Phlorizin

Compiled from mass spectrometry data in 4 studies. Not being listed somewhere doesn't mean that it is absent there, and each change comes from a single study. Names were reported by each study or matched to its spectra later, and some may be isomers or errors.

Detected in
* fruit and vegetable juice (Malus domestica with Brassica oleracea with Rubus fruticosus with Citrus aurantiifolia with Zingiber officinale)  2 studies
* flower bud (Malus domestica)  1 study

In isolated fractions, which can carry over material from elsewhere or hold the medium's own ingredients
* root, root exudate (Prunus persica)  1 study